== Modified ribonucleosides in poly(A)+ RNA of mock-infected human Huh7 hepatoma cells ==

Polyadenylated RNA was purified from mock-infected Huh7 human hepatoma cells and digested to single nucleosides. A targeted LC-MS/MS panel of about thirty modified ribonucleosides was then used to see which chemical marks the host mRNA pool carries. These cells were the uninfected controls for chikungunya virus infection.

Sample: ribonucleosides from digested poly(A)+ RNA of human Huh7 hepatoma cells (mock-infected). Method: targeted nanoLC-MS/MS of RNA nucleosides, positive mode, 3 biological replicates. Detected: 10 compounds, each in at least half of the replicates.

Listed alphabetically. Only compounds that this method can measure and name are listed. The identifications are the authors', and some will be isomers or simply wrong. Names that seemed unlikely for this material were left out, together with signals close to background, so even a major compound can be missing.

compound	detected in
1-Methyladenosine	3/3
2'-O-Methyladenosine	3/3
2'-O-Methylcytidine	3/3
2'-O-Methyluridine	3/3
3-Methylcytidine	2/3
6-Hydroxymethyladenosine	3/3
7-Methylguanosine	3/3
Inosine	3/3
N6-Methyladenosine	3/3
Pseudouridine	2/3

The detected set includes N6-methyladenosine, the main internal mark of mRNA, and 7-methylguanosine from the 5' cap. It also includes marks typical of tRNA and rRNA, such as 3-methylcytidine and pseudouridine, and several 2'-O-methyl nucleosides. These may partly reflect residual non-polyadenylated RNA that survived oligo(dT) selection. Some 2'-O-methyl nucleosides can also come from mRNA caps.